## LPE O-18:0

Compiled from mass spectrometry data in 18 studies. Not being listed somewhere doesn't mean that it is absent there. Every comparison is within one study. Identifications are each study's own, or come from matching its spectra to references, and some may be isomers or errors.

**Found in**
• blood plasma (Bos taurus)	2 studies
• liver (Mus musculus)	2 studies
• liver (Bos grunniens)	1 study
• hepatopancreas (Eriocheir sinensis)	1 study
• jejunal contents (Gallus gallus)	1 study
• blood serum (Homo sapiens)	1 study
• DLD-1 cells (Homo sapiens)	1 study
• biliary organoids (Homo sapiens)	1 study
• blood plasma (Homo sapiens)	1 study
• colon (Macaca fascicularis)	1 study
• hippocampus (Mus musculus)	1 study
• blood serum (Mus musculus)	1 study
• subcutaneous adipose tissue (Mus musculus)	1 study
• kidney (Mus musculus)	1 study
• feces (Mus musculus)	1 study
• ovary (Mytilus edulis)	1 study
• testis (Mytilus edulis)	1 study

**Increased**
• beinaglutide vs vehicle (7 weeks), both on a high-fat diet, in abdominal subcutaneous adipose tissue of C57BL/6J mice: 2.8× (n=6)

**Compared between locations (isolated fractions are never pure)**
• ovary vs testis, in Mytilus edulis: 3.2× higher (n=43)